Serum metabolites of women with intrauterine singleton pregnancies after assisted reproduction, positive-mode LC-MS

Fasting serum came from women with a single intrauterine pregnancy conceived by assisted reproduction. They were the gestational-age-matched comparison group in a study of heterotopic pregnancy, where an ectopic and an intrauterine pregnancy occur together. Extracts were analysed by untargeted reversed-phase LC-MS in positive ion mode.

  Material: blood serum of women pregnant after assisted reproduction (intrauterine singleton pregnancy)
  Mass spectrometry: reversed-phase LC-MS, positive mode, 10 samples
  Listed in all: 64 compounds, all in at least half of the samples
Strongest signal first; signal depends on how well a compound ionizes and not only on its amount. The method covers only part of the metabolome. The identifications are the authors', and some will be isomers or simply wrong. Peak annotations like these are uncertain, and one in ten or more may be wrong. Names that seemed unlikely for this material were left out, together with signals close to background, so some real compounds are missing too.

| rank | metabolite |
| --- | --- |
| 1 | PC 34:2 |
| 2 | LPC 18:2 |
| 3 | PC 16:0_20:4 |
| 4 | LPC 18:0 |
| 5 | LPC 18:1 |
| 6 | LPC 20:4 |
| 7 | LPC 16:1 |
| 8 | LPC 22:6 |
| 9 | SM 18:2;O2/16:0 |
| 10 | LPC 14:0 |
| 11 | LPC 20:3 |
| 12 | LPC 17:0 |
| 13 | LPC 20:5 |
| 14 | CAR 18:1 |
| 15 | CAR 18:2 |
| 16 | LPE 22:6 |
| 17 | LPC 15:0 |
| 18 | LPC P-16:0 |
| 19 | LPC P-18:0 |
| 20 | LPC 22:5 |
| 21 | Tryptophan |
| 22 | CAR 2:0 |
| 23 | CAR 10:0 |
| 24 | PE O-16:1_20:4 |
| 25 | CAR 10:1 |
| 26 | LPE 18:1 |
| 27 | CAR 16:0 |
| 28 | Carnitine |
| 29 | Proline |
| 30 | CAR 14:2 |
| 31 | CAR 8:0 |
| 32 | Creatinine |
| 33 | Valine |
| 34 | LPE 16:0 |
| 35 | CAR 12:0 |
| 36 | Tyrosine |
| 37 | Cortisol |
| 38 | Progesterone |
| 39 | Sphingosine |
| 40 | CAR 14:0 |
| 41 | Biliverdin |
| 42 | Creatine |
| 43 | CAR 3:0 |
| 44 | Methionine |
| 45 | Glycocholic acid |
| 46 | Glutamine |
| 47 | Sphinganine |
| 48 | CAR 6:0 |
| 49 | Glycerophosphocholine |
| 50 | Ergothioneine |
| 51 | 1-Methyladenosine |
| 52 | Trimethylamine N-oxide |
| 53 | Histidine |
| 54 | Kynurenine |
| 55 | 2-Methylbutyrylcarnitine |
| 56 | Threonine |
| 57 | 2-Aminobutyric acid |
| 58 | CAR 5:0 |
| 59 | 1-Methylhistidine |
| 60 | Indole-3-propionic acid |
| 61 | Citrulline |
| 62 | Caffeine |
| 63 | N6,N6,N6-Trimethyllysine |
| 64 | CAR 4:0 |

Choline-containing phospholipids lead the list, with PC 34:2 and a series of lysophosphatidylcholines at the top, followed by a ladder of acylcarnitines from acetylcarnitine to long-chain species. Progesterone and cortisol are among the steroids detected, and dietary compounds such as ergothioneine and caffeine also appear. Ionization efficiency differs widely between compound classes, so positions within the ranking are only a rough guide to amount.